**Fasting serum metabolites in newly diagnosed type 2 diabetes versus normoglycaemic adults (negative-ion LC-MS)**

Fasting serum from adults with newly diagnosed, untreated type 2 diabetes (fasting glucose at or above 7.0 mmol/L) was compared with serum from adults whose fasting glucose was below 5.6 mmol/L. Metabolites were measured by targeted LC-MS/MS in negative ion mode. The study is cross-sectional, so the differences are associations with glycaemic status and do not show cause.

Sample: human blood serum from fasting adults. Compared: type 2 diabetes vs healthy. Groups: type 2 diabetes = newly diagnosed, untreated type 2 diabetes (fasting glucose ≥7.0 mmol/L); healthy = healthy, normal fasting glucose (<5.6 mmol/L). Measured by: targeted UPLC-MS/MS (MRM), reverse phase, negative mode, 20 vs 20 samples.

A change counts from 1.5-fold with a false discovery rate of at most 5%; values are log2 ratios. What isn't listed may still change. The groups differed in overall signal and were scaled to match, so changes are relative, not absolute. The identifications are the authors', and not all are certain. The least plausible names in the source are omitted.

Of 118 compounds compared, 10 were higher and 2 lower in “type 2 diabetes” than in “healthy”.

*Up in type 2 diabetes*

| molecule | log2 fold change | same direction in |
| --- | --- | --- |
| LPE 16:1 | +1.0 | 18/20 |
| Glucuronic acid | +0.9 | 18/20 |
| LPE 20:3 | +0.9 | 20/20 |
| FA 20:2 | +0.8 | 18/20 |
| LPE 16:0 | +0.8 | 20/20 |
| LPE 18:1 | +0.7 | 19/20 |
| LPE 22:4 | +0.7 | 17/20 |
| Glucose | +0.7 | 19/20 |
| Tetradecanedioic acid | +0.7 | 18/20 |
| Hexadecanedioic acid | +0.6 | 17/20 |

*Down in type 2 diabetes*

| compound | log2 fold change | same direction in |
| --- | --- | --- |
| Inosine | -1.1 | 15/20 |
| N-Acetylmethionine | -0.9 | 19/20 |

Glucose is higher in the diabetes group, as its definition by fasting glucose requires, which is a useful internal check. Several lysophosphatidylethanolamine species and the long-chain dicarboxylic acids tetradecanedioic and hexadecanedioic acid are also higher, while inosine is lower. Inosine levels in serum are sensitive to how long blood stands before processing.